Small molecules detected in colonic digesta of Hu sheep fed cotton-stalk diets

Growing Hu sheep were fed for eight weeks on diets in which 40% of the ration was cotton stalk, processed by grinding, steam explosion or anaerobic fermentation with a lactic-acid-bacteria and yeast inoculant. Cotton stalks contain gossypol, a polyphenolic toxin that processing can reduce. Contents of the mid-colon were collected at slaughter and profiled by untargeted reversed-phase liquid chromatography–tandem mass spectrometry. This list combines the compounds annotated across all three diets.

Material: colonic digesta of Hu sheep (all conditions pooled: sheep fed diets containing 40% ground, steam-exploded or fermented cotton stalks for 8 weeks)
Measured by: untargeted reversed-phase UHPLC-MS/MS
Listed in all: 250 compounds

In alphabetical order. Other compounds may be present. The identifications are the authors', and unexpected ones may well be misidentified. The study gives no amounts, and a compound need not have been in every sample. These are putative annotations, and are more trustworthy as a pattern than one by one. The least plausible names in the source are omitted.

1-Methyladenosine
12,13-DiHOME
12-Ketolithocholic acid
13-Methylmyristic acid
14-Methylhexadecanoic acid
2'-Deoxyinosine
2-Hydroxy-3-methylbutyric acid
2-Hydroxycaproic acid
2-Methylbutyric acid
2-Oxoadipic acid
2-Oxobutanoic acid
3,4-Dihydroxyphenylacetic acid
3-(3-Hydroxyphenyl)propanoic acid
3-Hydroxy-3-methylglutaric acid
3-Hydroxybenzoic acid
3-Hydroxycinnamic acid
3-Hydroxydodecanoic acid
3-Hydroxyhexadecanoic acid
3-Hydroxymyristic acid
3-Hydroxyoctanoic acid
3-Methyl-2-oxobutanoic acid
3-Methyl-2-oxovaleric acid
3-Methylhistidine
4-Hydroxybenzaldehyde
4-Hydroxycinnamic acid
4-Hydroxyphenylacetic acid
7-Ketodeoxycholic acid
Aconitic acid
Adenine
Adenosine
Alanine
Allantoin
alpha-Linolenic acid
Anthranilic acid
Arabinose
Arachidic acid
Arginine
Aspartic acid
Azelaic acid
Betaine
Biotin
Butyric acid
Caffeic acid
Capric acid
Caprylic acid
CAR 3:0
CAR 4:0
CAR 5:0
Carbamoylaspartic acid
Catechol
Cholic acid
Citrulline
Creatine
Creatinine
Cys-Gly
Cys-Phe
Cytosine
Deoxyadenosine
Deoxycholic acid
Deoxycytidine
Deoxyguanosine
Deoxyuridine
Desaminotyrosine
DG 16:0_18:1
DG 18:0_18:2
DG 18:1_18:1
Dihydrocaffeic acid
Dihydroferulic acid
Dihydroorotic acid
Dihydrouracil
Dimethylglycine
Equol
FA 16:1
FA 17:1
FA 18:1
FA 18:2
Ferulic acid
Fumaric acid
Glu-Ala
Glu-Ile
Glu-Val
Gluconic acid
Glutamic acid
Glutaric acid
Gly-Leu
Gly-Val
Glycerol 3-phosphate
Glycocholic acid
Gossypol
Guanine
Guanosine
Heptadecanoic acid
Heptanoic acid
Hippuric acid
Hydrocinnamic acid
Hydroxyphenyllactic acid
Hypotaurine
Hypoxanthine
Ile-Ile
Ile-Leu
Ile-Phe
Indole-3-carboxaldehyde
Indole-3-carboxylic acid
Indole-3-propionic acid
Indoleacrylic acid
Inosine
Isobutyric acid
Isobutyrylglycine
Isocaproic acid
Isoleucine
Isovaleric acid
Isovalerylglycine
Kynurenic acid
Kynurenine
Lactic acid
Lauric acid
Leu-Ala
Leu-Gly
Leu-Pro
Leu-Thr
Leu-Val
LPA 16:0
LPA 18:0
LPA 20:2
LPA 20:3
LPA 20:4
LPC 14:0
LPC 15:0
LPC 16:0
LPC 17:0
LPC 18:0
LPC 18:1
LPC 18:2
LPC 18:3
LPC 20:3
LPC 20:4
LPE 14:0
LPE 15:0
LPE 16:0
LPE 16:1
LPE 17:0
LPE 18:0
LPE 18:1
LPE 18:2
LPE 20:4
LPG 18:0
LPI 16:0
LPI 18:0
LPI 18:1
Lumichrome
Lys-Thr
Lysine
Malic acid
Menaquinone 4
Met-Ala
Met-Phe
Methionine
Methionine sulfoxide
MG 16:0
MG 18:1
Muramic acid
Myristic acid
N-Acetylcadaverine
N-Acetylgalactosamine
N-Acetylglucosamine
N-Acetylglutamic acid
N-Acetylhexosamine
N-Acetylleucine
N-Acetylmethionine
N-Acetylneuraminic acid
N-Acetylphenylalanine
N-Acetylproline
N-Acetyltryptophan
N-Acetylvaline
N6,N6,N6-Trimethyllysine
N6,N6-Dimethyladenosine
Nicotinic acid
Nicotinuric acid
Nonanoic acid
Ornithine
Orotic acid
p-Cresol sulfate
Palmitic acid
Pantothenic acid
PC 16:0_18:1
PC 16:0_18:2
PC 18:0_18:2
PC 18:1_18:1
PE 16:0_18:2
Pentadecanoic acid
Phe-Gly
Phe-Pro
Phe-Val
Phenol
Phenylacetic acid
Phenylacetylglycine
Phenylalanine
Phenyllactic acid
Phenylpyruvic acid
Pheophorbide A
Phosphate
Phosphoethanolamine
Phytanic acid
Picolinic acid
Pimelic acid
Pipecolic acid
Pristanic acid
Pro-Phe
Pro-Val
Proline
Protocatechuic acid
Pyridoxamine
Pyridoxine
Pyroglutamic acid
Rhamnose
S-Adenosylhomocysteine
Saccharopine
Ser-Gly
Ser-Leu
Serine
Sphinganine
Stearic acid
Suberic acid
Sulfate
Taurine
Taurochenodeoxycholic acid
Taurocholic acid
Thr-Ser
Thr-Thr
Thymidine
Thymine
Trigonelline
Trp-Pro
Tryptamine
Tryptophan
Tyr-Leu
Tyramine
Tyrosine
Uracil
Urea
Uric acid
Uridine
Urobilin
Urocanic acid
Val-Val
Valeric acid
Valine
Xanthine
Xanthosine
Xanthurenic acid

Colonic digesta mixes dietary, microbial and host material, and the list reflects all three. Plant-derived phenolics (ferulic, caffeic and hydroxycinnamic acids, gossypol) and the chlorophyll breakdown product pheophorbide A sit alongside microbial products such as branched-chain fatty acids, equol, indole-3-propionic acid, secondary bile acids (deoxycholic, 12-ketolithocholic acid) and muramic acid. Names come from untargeted database matching and are putative.